## TG 16:1_38:6

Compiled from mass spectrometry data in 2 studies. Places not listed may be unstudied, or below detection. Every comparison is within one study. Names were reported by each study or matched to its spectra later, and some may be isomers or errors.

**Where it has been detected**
breast cancer cell lines (Homo sapiens)	1 study
EO771 cells (Mus musculus)	1 study

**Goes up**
mouse EO771 breast cancer cells; palmitoleic acid (5 µM, 2 days) vs DMSO: 76-fold (n=3)